**7-Ketolithocholic acid**

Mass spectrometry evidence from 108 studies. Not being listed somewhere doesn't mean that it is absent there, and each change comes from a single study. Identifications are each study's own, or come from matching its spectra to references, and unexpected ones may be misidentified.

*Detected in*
  feces (Homo sapiens)  23 studies
  feces (Mus musculus)  17 studies
  blood serum (Mus musculus)  13 studies
  cecal contents (Mus musculus)  8 studies
  liver (Mus musculus)  7 studies
  colon contents (Mus musculus)  5 studies
  blood serum (Homo sapiens)  4 studies
  feces (Rattus norvegicus)  4 studies
  cecal contents (Gallus gallus)  3 studies
  colon (Mus musculus)  3 studies
  blood serum (Rattus norvegicus)  3 studies
  blood plasma (Homo sapiens)  2 studies
  blood plasma (Mus musculus)  2 studies
  cecal contents (Rattus norvegicus)  2 studies
  feces (Sus scrofa)  2 studies
  feces (Bos taurus)  1 study
  rectal contents (Bos taurus)  1 study
  rectal contents (Capra hircus)  1 study
  feces (Cervus elaphus)  1 study
  feces (Felis catus)  1 study
  umbilical cord blood (Homo sapiens)  1 study
  meconium (Homo sapiens)  1 study
  duodenal contents (Mus musculus)  1 study
  jejunal contents (Mus musculus)  1 study
  ileal contents (Mus musculus)  1 study
  feces (Mus musculus with Rhizopus microsporus)  1 study
  intestine (Mus musculus)  1 study
  colonic contents (Mus musculus)  1 study
  gut contents (Mus musculus)  1 study
  blood plasma (Rattus norvegicus)  1 study
  ileal contents (Rattus norvegicus)  1 study
  feces (Rhinolophus ferrumequinum)  1 study
  blood serum (Sus scrofa)  1 study
  jejunal contents (Sus scrofa with Limosilactobacillus vaginalis)  1 study

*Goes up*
  blood serum of male C57BL/6 mice | ochratoxin A vs vehicle | 2.7-fold (n=6)
  serum of adult sepsis patients | carbapenem-resistant K. pneumoniae sepsis vs culture-negative sepsis | 58-fold (n=15)
  serum of Sprague-Dawley rats | podophyllotoxin (20 mg/kg/day) vs control | 5.5-fold (n=7)
  cecal contents of male ICR mice | Guanxinning tablet (600 mg/kg/d, 6 weeks) vs vehicle, both on a high-fat diet | 6.5-fold (n=6)
  caecal content of male C57BL/6J mice | high-fat diet vs normal diet, 56 days | 5.1-fold (n=7)
  caecal content of male C57BL/6J mice | antibiotics vs untreated, both on high-fat diet for 56 days | 6.4-fold (n=7)
  feces of human infants at risk of allergy | 6 months vs baseline (under 16 weeks), vaginally delivered non-allergic infants | 3.5-fold (n=39)
  feces of mice | NAFLD-inducing high-fat diet vs normal diet | 3.5-fold (n=6)
  jejunal contents of neonatal piglets | oral L. vaginalis strain 244 vs PEDV infection alone | 36-fold (n=3)

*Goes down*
  blood plasma of male Sprague-Dawley rats | high-fat high-fructose diet vs basal diet (10 weeks) | 4.4-fold (n=6)
  blood serum of male C57BL/6 mice | A. muciniphila and L. johnsonii extracellular vesicles vs none, both with ochratoxin A | 2.8-fold (n=6)
  portal vein serum of mice with western diet-induced MASH | constant light vs normal light, both on a Western diet | 2.5-fold (n=6)
  cecal contents of female C57BL/6N mice | DSS-induced colitis vs normal control | 4.4-fold (n=6)
  caecal content of male C57BL/6J mice | high-fat diet vs normal diet, 1 day | 42-fold (n=5)
  stool of human infants vs stool of postpartum mothers | infants vs their mothers, 3 months postpartum | 2.3-fold (n=41)
  colonic feces of mice | Dubosiella newyorkensis DSM103457 gavage vs PBS, both in L-NAME/high-salt hypertensive mice | 4.9-fold (n=6)
  feces of human infants | cholestatic jaundice vs healthy | 75-fold (n=16)
  feces of human infants | cholestatic jaundice vs impaired hepatic function | 35-fold (n=25)